Metabolites detected in roots of Camellia lanceoleosa

Roots of Camellia lanceoleosa, a diploid wild species in the oil-camellia section Oleifera, were freeze-dried, ground and extracted in 70% methanol. Extracts were profiled by widely targeted LC-MS/MS, which measures a preset panel of compounds by their characteristic fragment transitions.

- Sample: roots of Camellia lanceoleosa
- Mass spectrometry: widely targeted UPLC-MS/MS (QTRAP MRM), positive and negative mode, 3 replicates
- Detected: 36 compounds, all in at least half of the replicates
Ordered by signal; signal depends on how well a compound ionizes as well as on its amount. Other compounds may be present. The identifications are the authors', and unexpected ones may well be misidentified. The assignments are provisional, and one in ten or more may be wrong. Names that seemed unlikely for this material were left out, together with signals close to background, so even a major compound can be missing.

LPC 18:2; Myristic acid; alpha-Linolenic acid (tentative); Astragalin; LPC 18:1; LPE 18:2; LPC 16:0; LPC 18:3; Spermine; Linoleic acid; LPE 16:0; LPE 18:1; Isorhamnetin 3-O-glucoside; Lauric acid; LPE 18:3; MG 18:3.
Quercetin; MG 16:0; 2-Aminoadipic acid; MG 18:2; 9-HODE; 13-HODE; Cadaverine; p-Coumaroylputrescine; LPC 18:0; MG 18:1; Agmatine; 9,10,13-TriHOME; 12,13-DiHOME; N-Acetylputrescine: detected in 2 of 3; LPC 14:0; LPE 18:0.
Palmitic acid; 13-Hydroxyoctadecatrienoic acid; Epiafzelechin; Isorhamnetin: detected in 2 of 3.

Lysophosphatidylcholines and lysophosphatidylethanolamines, together with free myristic and alpha-linolenic acids, dominate the root list. Astragalin and isorhamnetin 3-O-glucoside are the main flavonoids detected. Signal intensities are not directly comparable between chemically different compounds.